Serum metabolites in Sprague-Dawley rats after 7 days at high humidity versus standard humidity (LC-MS, positive mode)

Male Sprague-Dawley rats spent 7 days in a climate chamber at 90% relative humidity and 22 °C, and their serum was compared with that of rats housed at about 60% humidity. The study examines whether environmental high humidity, regarded as a disease-causing 'dampness' factor in traditional Chinese medicine, disturbs gut microbiota and host serum metabolism. Serum extracts were analysed by untargeted reversed-phase LC-MS in positive ion mode.

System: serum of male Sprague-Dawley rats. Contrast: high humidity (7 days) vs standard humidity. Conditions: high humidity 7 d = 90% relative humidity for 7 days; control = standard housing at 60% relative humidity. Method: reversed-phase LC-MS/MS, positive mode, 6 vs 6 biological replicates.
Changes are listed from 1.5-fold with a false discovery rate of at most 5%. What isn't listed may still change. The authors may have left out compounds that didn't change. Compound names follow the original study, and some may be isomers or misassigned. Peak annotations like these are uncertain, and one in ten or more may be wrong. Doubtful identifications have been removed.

Of 21 compounds compared, 6 were higher and none lower in “high humidity 7 d” than in “control”.

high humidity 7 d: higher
  Pipecolic acid  2.2×, 6/6 agree
  Choline  2×, 5/6 agree
  Pantothenic acid  1.9×, 6/6 agree
  Valine  1.9×, 6/6 agree
  4-Pyridoxic acid  1.8×, 6/6 agree
  Histidine  1.7×, 6/6 agree

All changes listed are increases and involve small polar metabolites: pipecolic acid (a lysine catabolite that gut bacteria also produce), choline, pantothenic acid (vitamin B5), valine, histidine and 4-pyridoxic acid. Similar shifts are seen in rats exposed for 14 and 28 days. The deposited table covers a limited set of annotated metabolites.